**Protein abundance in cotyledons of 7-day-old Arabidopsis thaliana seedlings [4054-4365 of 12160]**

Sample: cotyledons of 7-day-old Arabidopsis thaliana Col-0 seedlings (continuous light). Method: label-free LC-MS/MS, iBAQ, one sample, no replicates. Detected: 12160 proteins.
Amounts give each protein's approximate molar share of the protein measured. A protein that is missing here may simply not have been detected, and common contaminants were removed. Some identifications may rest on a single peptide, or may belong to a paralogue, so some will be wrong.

| gene | protein | share (ppm) |
| --- | --- | --- |
| BHP | Serine/threonine-protein kinase 12 | 13 |
| TMN2 | Transmembrane 9 superfamily member 2 | 13 |
| SCPL19 | Serine carboxypeptidase-like 19 | 13 |
| At3g44020 | Uncharacterized protein | 13 |
| HCF107 | Protein high chlorophyll fluorescent 107 | 13 |
| VAMP727 | Vesicle-associated membrane protein 727 | 13 |
| At3g07570 | Cytochrome b561 and DOMON domain-containing protein At3g07570 | 13 |
| TGD1 | Protein TRIGALACTOSYLDIACYLGLYCEROL 1, chloroplastic | 13 |
| At1g04800 | At1g04800 | 13 |
| At1g19880 | Regulator of chromosome condensation (RCC1) family protein | 13 |
| At5g52180 | Dbj|BAA83359.1 | 13 |
| DRP2A | Dynamin-2A | 13 |
| At5g27760 | (thale cress) hypothetical protein | 13 |
| LARP6A | La-related protein 6A | 13 |
| SUB1 |  | 13 |
| RER6 | Protein RETICULATA-RELATED 6, chloroplastic | 13 |
| EXL4 | Protein EXORDIUM-like 4 | 13 |
| S-ACP-DES5 | Stearoyl-[acyl-carrier-protein] 9-desaturase 5, chloroplastic | 13 |
| UGT79B3 | UDP-glycosyltransferase 79B3 | 13 |
| TRS130 | Trafficking protein particle complex II-specific subunit 130 homolog | 13 |
| At1g07990 | Uncharacterized protein At1g07990 | 13 |
| At3g55430 | glucan endo-1,3-beta-D-glucosidase | 13 |
| WDL4 | Protein WVD2-like 4 | 13 |
| AGD6 | Probable ADP-ribosylation factor GTPase-activating protein AGD6 | 13 |
| At3g44190 | FAD/NAD(P)-binding oxidoreductase family protein | 13 |
| CDKC-2 | Cyclin-dependent kinase C-2 | 13 |
| At5g58100 | Transmembrane protein | 13 |
| At3g13060 | YTH domain-containing family protein | 13 |
| AAE13 | Malonate--CoA ligase | 13 |
| At4g34412 | At4g34412 | 13 |
| At4g12300 | Cytochrome P450 | 13 |
| TRX4 | Thioredoxin H4 | 13 |
| RABA1A | Ras-related protein RABA1a | 13 |
| PSAO | Photosystem I subunit O | 13 |
| CYP71B34 | Cytochrome P450 71B34 | 13 |
| TET7 | Tetraspanin-7 | 13 |
| LCKB2 | Sphingoid long-chain bases kinase 2, mitochondrial | 13 |
| CAR7 | Protein C2-DOMAIN ABA-RELATED 7 | 13 |
| PSD3 | Phosphatidylserine decarboxylase proenzyme 3 | 13 |
| At4g17260 | L-lactate dehydrogenase | 13 |
| U2AF65A | Splicing factor U2af large subunit A | 13 |
| At4g31210 | DNA topoisomerase | 13 |
| At2g42710 | Uncharacterized protein At2g42710 | 13 |
| ABCI11 | ABC transporter I family member 11, chloroplastic | 13 |
| ARPN | Basic blue protein | 13 |
| TIM22-3 | Mitochondrial import inner membrane translocase subunit TIM22-3 | 13 |
| GRF5 | 14-3-3-like protein GF14 upsilon | 13 |
| SRF6 | Protein STRUBBELIG-RECEPTOR FAMILY 6 | 13 |
| SK2 | Shikimate kinase 2, chloroplastic | 13 |
| At4g01130 | GDSL esterase/lipase At4g01130 | 13 |
| At1g20880 | RNA-binding (RRM/RBD/RNP motifs) family protein | 13 |
| RPL3B | Large ribosomal subunit protein uL3m | 13 |
| DGD2 | Digalactosyldiacylglycerol synthase 2, chloroplastic | 13 |
| At5g25940 | Nodulin-like protein | 13 |
| At1g77550 | At1g77550 | 13 |
| 4CLL5 | Peroxisomal OPC-8:0-CoA ligase 1 | 13 |
| VPS26A | Vacuolar protein sorting-associated protein 26A | 13 |
| CYP76C1 | Cytochrome P450 76C1 | 13 |
| AT2G30000 |  | 13 |
| RNS2 | Ribonuclease 2 | 13 |
| ALAAT2 | Alanine aminotransferase 2, mitochondrial | 13 |
| At1g59960 | NADP-dependent oxidoreductase domain-containing protein | 13 |
| CuAOgamma2 | Amine oxidase [copper-containing] gamma 2 | 13 |
| At2g23940 | Transmembrane protein | 13 |
| PRP31 | U4/U6 small nuclear ribonucleoprotein Prp31 homolog | 13 |
| At5g64430 | At5g64430 | 13 |
| At5g14680 | Adenine nucleotide alpha hydrolases-like superfamily protein | 13 |
| WAVH2 | Probable E3 ubiquitin-protein ligase WAVH2 | 13 |
| VHA-E3 | V-type proton ATPase subunit E3 | 13 |
| RD29A | Low-temperature-induced 78 kDa protein | 13 |
| DGK7 | Diacylglycerol kinase 7 | 13 |
| At5g10770 | Aspartyl protease family protein At5g10770 | 12 |
| At1g43860 | At1g43860 | 12 |
| NOP5-1 | Probable nucleolar protein 5-1 | 12 |
| MIK2 | MDIS1-interacting receptor like kinase 2 | 12 |
| CYP21-1 | Peptidyl-prolyl cis-trans isomerase CYP21-1 | 12 |
| At5g64130 | (thale cress) hypothetical protein | 12 |
| At5g62290 | Chloride conductance regulatory protein ICln | 12 |
| At4g37330 | Cytochrome P450 like protein | 12 |
| PP2A2 | Serine/threonine-protein phosphatase PP2A-2 catalytic subunit | 12 |
| At1g78010 | TrmE-type G domain-containing protein | 12 |
| DRMH1 | Dormancy-associated protein homolog 1 | 12 |
| At2g26210 | Uncharacterized protein At2g26210 | 12 |
| At5g47540 | Putative MO25-like protein At5g47540 | 12 |
| RABA1F | Ras-related protein RABA1f | 12 |
| At1g29380 | Carbohydrate-binding X8 domain superfamily protein | 12 |
| At3g06770 | Pectin lyase-like superfamily protein | 12 |
| CDC5 | Cell division cycle 5-like protein | 12 |
| GALT6 | Hydroxyproline O-galactosyltransferase GALT6 | 12 |
| UBC5 | Ubiquitin-conjugating enzyme E2 5 | 12 |
| At3g28720 | (thale cress) hypothetical protein | 12 |
| At3g25700 | Eukaryotic aspartyl protease family protein | 12 |
| CLASP | CLIP-associated protein | 12 |
| At4g17470 | Alpha/beta-Hydrolases superfamily protein | 12 |
| CKL11 | Casein kinase 1-like protein 11 | 12 |
| IAR1 | IAA-alanine resistance protein 1 | 12 |
| At4g02360 | T14P8.17 | 12 |
| AP3M | AP-3 complex subunit mu | 12 |
| At5g44730 | (thale cress) hypothetical protein | 12 |
| At3g54000 | (thale cress) hypothetical protein | 12 |
| RER2 | Protein RETICULATA-RELATED 2, chloroplastic | 12 |
| IQD28 | Protein IQ-DOMAIN 28 | 12 |
| AHL | 3',5'-bisphosphate nucleotidase AHL | 12 |
| VPS18 | Vacuolar sorting protein 18 | 12 |
| At5g14240 | Uncharacterized protein At5g14240 | 12 |
| At5g40190 | RNA ligase/cyclic nucleotide phosphodiesterase family protein | 12 |
| RMD5 | Protein RMD5 homolog | 12 |
| AT5G66860 |  | 12 |
| At1g72960 | Protein ROOT HAIR DEFECTIVE 3 homolog 1 | 12 |
| At4g38930 | Ubiquitin fusion degradation UFD1 family protein | 12 |
| At3g11230 | Protein yippee-like At3g11230 | 12 |
| DEX1 | Protein DEFECTIVE IN EXINE FORMATION 1 | 12 |
| At1g65020 | At1g65020 | 12 |
| XCP2 | Cysteine protease XCP2 | 12 |
| SEC23E | Protein transport protein SEC23 E | 12 |
| At3g59650 | Large ribosomal subunit protein mL43 | 12 |
| AT1G67580 |  | 12 |
| At1g66940 | non-specific serine/threonine protein kinase | 12 |
| At2g06010 | AT2G06010 protein | 12 |
| At4g24805 | (thale cress) hypothetical protein | 12 |
| At5g48440 | FAD-dependent oxidoreductase domain-containing protein 1 | 12 |
| At1g22200 | Endoplasmic reticulum vesicle transporter protein | 12 |
| At1g80160 | GLYI7 | 12 |
| At1g69340 | (thale cress) hypothetical protein | 12 |
| At5g38990 | Probable receptor-like protein kinase At5g38990 | 12 |
| UGT89B1 | Flavonol 3-O-glucosyltransferase UGT89B1 | 12 |
| At2g15860 | DUF7798 domain-containing protein | 12 |
| SOT12 | Cytosolic sulfotransferase 12 | 12 |
| At1g59710 | Actin cross-linking protein (DUF569) | 12 |
| KEA3 | K(+) efflux antiporter 3, chloroplastic | 12 |
| AGD12 | ADP-ribosylation factor GTPase-activating protein AGD12 | 12 |
| VCL1 | Protein VACUOLELESS1 | 12 |
| At2g25800 | (thale cress) hypothetical protein | 12 |
| SAE1B-2 |  | 12 |
| At3g46220 | E3 UFM1-protein ligase 1 homolog | 12 |
| At1g72020 | TonB-dependent heme receptor A | 12 |
| At5g23390 | AT5g23390/T32G24_2 | 12 |
| At3g07090 | AT3G07090 protein | 12 |
| At3g52155 | Uncharacterized protein At3g52155, chloroplastic | 12 |
| At1g16860 | Uncharacterized membrane protein At1g16860 | 12 |
| XXT2 | Xyloglucan 6-xylosyltransferase 2 | 12 |
| OTU5 | OVARIAN TUMOR DOMAIN-containing deubiquitinating enzyme 5 | 12 |
| AT1G19140 |  | 12 |
| At2g18940 | Pentatricopeptide repeat-containing protein At2g18940, chloroplastic | 12 |
| PPR4 | Pentatricopeptide repeat-containing protein At5g04810, chloroplastic | 12 |
| CLC-B | Chloride channel protein CLC-b | 12 |
| ITPK4 | Inositol 1,3,4-trisphosphate 5/6-kinase 4 | 12 |
| TIM13 | Mitochondrial import inner membrane translocase subunit TIM13 | 12 |
| RPI1 | Probable ribose-5-phosphate isomerase 1 | 12 |
| At1g69523 | At1g69520/F10D13_17 | 12 |
| ATTI3 | Defensin-like protein 194 | 12 |
| At3g19800 | Large ribosomal RNA subunit accumulation protein YCED homolog 2, chloroplastic | 12 |
| MUB3 | Membrane-anchored ubiquitin-fold protein 3 | 12 |
| UGT73C5 | UDP-glycosyltransferase 73C5 | 12 |
| GB1 | Guanine nucleotide-binding protein subunit beta | 12 |
| MTV1 | Protein MODIFIED TRANSPORT TO THE VACUOLE 1 | 12 |
| WCRKC1 | Thioredoxin-like 3-1, chloroplastic | 12 |
| At4g27340 | tRNA (guanine(37)-N(1))-methyltransferase 2 | 12 |
| At1g71750 | Hypoxanthine phosphoribosyltransferase | 12 |
| At3g18050 | (thale cress) hypothetical protein | 12 |
| At2g30880 | Uncharacterized protein At2g30880 | 12 |
| At1g29980 | Uncharacterized protein T1P2.9 | 12 |
| At5g14990 | WPP domain associated protein | 12 |
| ABH1 | Nuclear cap-binding protein subunit 1 | 12 |
| At4g25290 | DNA photolyase | 12 |
| RPS6A | Small ribosomal subunit protein eS6z | 12 |
| STY46 | Serine/threonine-protein kinase STY46 | 12 |
| CYP71 | Peptidyl-prolyl cis-trans isomerase CYP71 | 12 |
| HPTG1 | Hydroxyproline O-galactosyltransferase HPGT1 | 12 |
| PDR2 | Probable manganese-transporting ATPase PDR2 | 12 |
| JJJ1 | DNAJ protein JJJ1 homolog | 12 |
| HSP70-8 | Heat shock 70 kDa protein 8 | 12 |
| AGM1 | Arabinogalactan O-methyltransferase 1 | 12 |
| RABA5C | Ras-related protein RABA5c | 12 |
| At5g64480 | At5g64480 | 12 |
| At4g11410 | NAD(P)-binding Rossmann-fold superfamily protein | 12 |
| At2g01600 | Putative clathrin assembly protein At2g01600 | 12 |
| UBA2 | Ubiquitin-activating enzyme E1 2 | 12 |
| At1g71790 | F-actin-capping protein subunit beta | 12 |
| At5g53770 | polynucleotide adenylyltransferase | 12 |
| AAK6 | Adenylate kinase isoenzyme 6 homolog | 12 |
| At3g62790 | NADH dehydrogenase [ubiquinone] iron-sulfur protein 5-B | 12 |
| AT1G34220 |  | 12 |
| At5g51880 | Fe2OG dioxygenase domain-containing protein | 12 |
| ERD3 | Probable methyltransferase PMT21 | 12 |
| THY-1 | Bifunctional dihydrofolate reductase-thymidylate synthase 1 | 12 |
| PTST | Protein PTST homolog 3, chloroplastic | 12 |
| AT5G42090 |  | 12 |
| At1g52780 | RING-type E3 ubiquitin transferase | 12 |
| At4g15620 | CASP-like protein 1E2 | 12 |
| At5g56530 | Neprosin PEP catalytic domain-containing protein | 12 |
| At3g19340 | Aminopeptidase (DUF3754) | 12 |
| RPL13AC | Large ribosomal subunit protein uL13x | 12 |
| UGT84A4 | UDP-glycosyltransferase 84A4 | 12 |
| At1g30170 | (thale cress) hypothetical protein | 12 |
| FIM5 | Fimbrin-5 | 12 |
| GC5 | Golgin candidate 5 | 12 |
| At1g23100 | Protein groES | 12 |
| At5g38890 | At5g38890 | 12 |
| GNTI | Alpha-1,3-mannosyl-glycoprotein 2-beta-N-acetylglucosaminyltransferase | 12 |
| At2g28430 | At2g28430/T1B3.5 | 12 |
| ACX2 | Acyl-coenzyme A oxidase 2, peroxisomal | 12 |
| UGT72B2 | UDP-glycosyltransferase 72B2 | 12 |
| At1g15470 | Serine-threonine kinase receptor-associated protein | 12 |
| ZIP11 | Zinc transporter 11 | 12 |
| At5g19150 | ATP-dependent (S)-NAD(P)H-hydrate dehydratase | 12 |
| U2AF65B | Splicing factor U2af large subunit B | 12 |
| IAA7 | Auxin-responsive protein IAA7 | 12 |
| At5g52580 | TBC1 domain family member 15 | 12 |
| At1g27020 | 2-oxoadipate dioxygenase/decarboxylase | 12 |
| MOCS3 | Adenylyltransferase and sulfurtransferase MOCS3 | 12 |
| AT5G35430 |  | 12 |
| SCPL50 | Serine carboxypeptidase-like 50 | 12 |
| MES17 | Methylesterase 17 | 12 |
| At3g05230 | Signal peptidase complex subunit 3A | 12 |
| VAC14 | Protein VAC14 homolog | 12 |
| At1g33270 | Patatin | 12 |
| HIPL1 | HIPL1 protein | 11 |
| PAL4 | Phenylalanine ammonia-lyase 4 | 11 |
| At4g09520 | Uncharacterized protein AT4g09520 | 11 |
| REP | Rab escort protein 1 | 11 |
| DTX40 | Protein DETOXIFICATION 40 | 11 |
| At3g45310 | Thiol protease aleurain-like | 11 |
| TFCE | Tubulin-folding cofactor E | 11 |
| At1g47820 | (thale cress) hypothetical protein | 11 |
| SBT1.2 | Subtilisin-like protease SBT1.2 | 11 |
| CSN7 | COP9 signalosome complex subunit 7 | 11 |
| TPR2 |  | 11 |
| SMD1A | Small nuclear ribonucleoprotein SmD1a | 11 |
| BOR3 | Probable boron transporter 3 | 11 |
| ATG9 | Autophagy-related protein 9 | 11 |
| At1g15280 | Uncharacterized protein At1g15280 | 11 |
| At1g60080 | Ribosomal RNA-processing protein 43 | 11 |
| RTNLB6 | Reticulon-like protein B6 | 11 |
| At1g76050 | RNA pseudouridine synthase 2, chloroplastic | 11 |
| At3g04480 | Diphthine--ammonia ligase | 11 |
| At1g48750 | (thale cress) hypothetical protein | 11 |
| POSF21 | Probable transcription factor PosF21 | 11 |
| VIP1 | Transcription factor VIP1 | 11 |
| At1g05320 | Uncharacterized protein At1g05320 | 11 |
| At3g54760 | Dentin sialophosphoprotein-like protein | 11 |
| XDH1 | Xanthine dehydrogenase 1 | 11 |
| OS9 | Protein OS-9 homolog | 11 |
| At4g26370 | Antitermination NusB domain-containing protein | 11 |
| PAP25 | Purple acid phosphatase 25 | 11 |
| At3g59040 | Pentatricopeptide repeat-containing protein At3g59040 | 11 |
| At5g28040 | Probable transcription factor At5g28040 | 11 |
| EXO | Protein EXORDIUM | 11 |
| PGR3 | Pentatricopeptide repeat-containing protein At4g31850, chloroplastic | 11 |
| GAE1 | UDP-glucuronate 4-epimerase 1 | 11 |
| NPF6.4 | Protein NRT1/ PTR FAMILY 6.4 | 11 |
| SMT3 | 24-methylenesterol C-methyltransferase 3 | 11 |
| At5g27430 | Signal peptidase complex subunit 3B | 11 |
| EXL3 | Protein EXORDIUM-like 3 | 11 |
| At3g16350 | MYB transcription factor | 11 |
| At2g01410 | NHL domain-containing protein | 11 |
| TCP22 | Transcription factor TCP22 | 11 |
| ATE1 |  | 11 |
| PMD1 | Peroxisomal and mitochondrial division factor 1 | 11 |
| At1g25420 | Uncharacterized protein At1g25420 | 11 |
| ASN3 | Asparagine synthetase [glutamine-hydrolyzing] 3 | 11 |
| SYP32 | Syntaxin-32 | 11 |
| At3g15410 | Leucine-rich repeat (LRR) family protein | 11 |
| At3g22290 | Endoplasmic reticulum vesicle transporter protein | 11 |
| PDV2 | Plastid division protein PDV2 | 11 |
| At2g37470 | Histone H2B.4 | 11 |
| DPB2 | DNA polymerase epsilon subunit B | 11 |
| At5g06220 | Uncharacterized protein At5g06220 | 11 |
| LAX1 | Auxin transporter-like protein 1 | 11 |
| At1g53120 | RNA-binding S4 domain-containing protein | 11 |
| RZ1C | Glycine-rich RNA-binding protein RZ1C | 11 |
| At4g31360 | Uncharacterized protein AT4g31360 | 11 |
| PUMP5 | Mitochondrial uncoupling protein 5 | 11 |
| PATROL1 | Protein unc-13 homolog | 11 |
| TKPR2 | Tetraketide alpha-pyrone reductase 2 | 11 |
| VAR3 | Zinc finger protein VAR3, chloroplastic | 11 |
| ZEU1 | Thymidylate kinase | 11 |
| SMXL6 | Protein SMAX1-LIKE 6 | 11 |
| At5g53180 | Polypyrimidine tract-binding protein homolog 2 | 11 |
| At4g20150 | Excitatory amino acid transporter | 11 |
| At1g64950 | Cytochrome P450 | 11 |
| At2g01630 | Glucan endo-1,3-beta-glucosidase 3 | 11 |
| NAA25 | N-terminal acetyltransferase B complex auxiliary subunit NAA25 | 11 |
| SRK2D | Serine/threonine-protein kinase SRK2D | 11 |
| At5g43745 | Putative ion channel POLLUX-like 2 | 11 |
| GAUT4 | Probable galacturonosyltransferase 4 | 11 |
| UGT80A2 | Sterol 3-beta-glucosyltransferase UGT80A2 | 11 |
| XTH8 | Probable xyloglucan endotransglucosylase/hydrolase protein 8 | 11 |
| PDAT2 | Putative phospholipid:diacylglycerol acyltransferase 2 | 11 |
| TDX | TPR repeat-containing thioredoxin TDX | 11 |
| At4g28100 | Uncharacterized GPI-anchored protein At4g28100 | 11 |
| At3g63260 | non-specific serine/threonine protein kinase | 11 |
| At4g32940 | Vacuolar-processing enzyme gamma-isozyme | 11 |
| P4H7 | Probable prolyl 4-hydroxylase 7 | 11 |
| At3g07320 | glucan endo-1,3-beta-D-glucosidase | 11 |
| LRK10L-2.5 | LEAF RUST 10 DISEASE-RESISTANCE LOCUS RECEPTOR-LIKE PROTEIN KINASE-like 2.5 | 11 |
| XTH9 | Xyloglucan endotransglucosylase/hydrolase protein 9 | 11 |
| At2g44360 | Ecotropic viral integration site protein | 11 |
| TOM6 | Mitochondrial import receptor subunit TOM6 homolog | 11 |
| KINB2 | SNF1-related protein kinase regulatory subunit beta-2 | 11 |
| GSNAP | Gamma-soluble NSF attachment protein | 11 |
| GAT1 | Thioredoxin M3, chloroplastic | 11 |
| APY1 | Apyrase 1 | 11 |
| SMU1 | Suppressor of mec-8 and unc-52 protein homolog 1 | 11 |
| SPD1 | Protein SEEDLING PLASTID DEVELOPMENT 1 | 11 |
| At2g02570 | Nucleic acid binding/RNA binding protein | 11 |
| KCS9 | 3-ketoacyl-CoA synthase 9 | 11 |
| UBP3 | Ubiquitin carboxyl-terminal hydrolase 3 | 11 |
| NUP155 | Nuclear pore complex protein NUP155 | 11 |
| At3g25545 | AT3g25550/MWL2_17 | 11 |
| At5g23575 | Uncharacterized protein At5g23575 | 11 |
| RH52 | DEAD-box ATP-dependent RNA helicase 52 | 11 |